Small molecules in whole silkworms (Bombyx mori) on a normal mulberry-leaf diet, positive-ion LC-MS

Silkworms fed unspiked mulberry leaves served as the untreated group in an experiment on dietary polychlorinated biphenyls (PCBs). Whole insects were homogenized in liquid nitrogen, extracted with cold methanol and analysed by untargeted reverse-phase liquid chromatography–mass spectrometry in positive-ion mode. Insects were collected at cocoon spinning, mid-pupa or before mating, and these controls are not assigned to a single stage.

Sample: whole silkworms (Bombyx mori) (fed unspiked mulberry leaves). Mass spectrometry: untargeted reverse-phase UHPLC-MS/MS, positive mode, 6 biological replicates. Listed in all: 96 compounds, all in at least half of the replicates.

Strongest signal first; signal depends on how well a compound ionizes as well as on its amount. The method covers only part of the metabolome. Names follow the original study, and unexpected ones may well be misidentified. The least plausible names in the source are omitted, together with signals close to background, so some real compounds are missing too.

1. MG 18:3
2. Glutamine
3. LPC 18:3
4. Asparagine
5. MG 18:1
6. Phenylalanine
7. Histidine
8. Glutamic acid
9. LPE 18:3
10. Betaine
11. Tryptophan
12. N6,N6,N6-Trimethyllysine
13. Proline
14. Uric acid
15. Valine
16. Lysine
17. Isocitric acid
18. Arginine
19. Isoquercitrin
20. Pantothenic acid
21. Quinic acid
22. Methionine sulfoxide
23. 3-Ureidopropionic acid
24. Nicotinic acid
25. AMP
26. Adenine
27. Threonine
28. Pyroglutamic acid
29. Serine
30. Xanthine
31. Rutin
32. Pipecolic acid
33. Citrulline
34. LPE 18:0
35. Uracil
36. MG 18:0
37. Riboflavin
38. 3-Hydroxyanthranilic acid
39. N-Acetylglucosamine
40. Ornithine
41. CAR 16:0
42. CAR 2:0
43. Aspartic acid
44. Methionine
45. Inosine
46. Ala-Ala
47. N-Acetyldopamine
48. 7-Methylguanine
49. Tyrosine
50. Adenosine
51. 4-Hydroxycinnamic acid
52. Glucose 6-phosphate
53. 3-Aminoisobutyric acid
54. 4-Hydroxybenzoic acid
55. DOPA
56. N6-Acetyllysine
57. Guanine
58. Glu-Gln
59. Malic acid
60. Leu-Pro
61. Kynurenine
62. Val-Pro
63. LPC 14:0
64. Kynurenic acid
65. CDP-choline
66. CAR 3:0
67. 1-Methylguanine
68. Carbamoylaspartic acid
69. Xanthopterin
70. Gly-Leu
71. Ala-Pro
72. Gly-Val
73. S-Adenosylhomocysteine
74. N-Acetylglutamic acid
75. Nicotinamide
76. Thr-Leu
77. Glutathione disulfide
78. Thymidine
79. CMP
80. Ala-Ile
81. Thiamine
82. Biopterin
83. Ala-Val
84. Deoxycytidine
85. GDP
86. Xanthurenic acid
87. Ala-Lys
88. 1-Methylguanosine
89. gamma-Glu-Cys
90. Ala-Tyr
91. FMN
92. Deoxyinosine
93. Ala-Trp
94. Gly-Tyr
95. 3-O-Feruloylquinic acid
96. 5'-Methylthioadenosine

Free amino acids are prominent, especially glutamine, asparagine, phenylalanine and histidine, as is typical of insect haemolymph. Uric acid, the main nitrogenous waste of insects, is also near the top. Flavonol glycosides such as isoquercitrin and rutin, along with quinic acid, most likely come from mulberry leaf in the gut or from dietary uptake.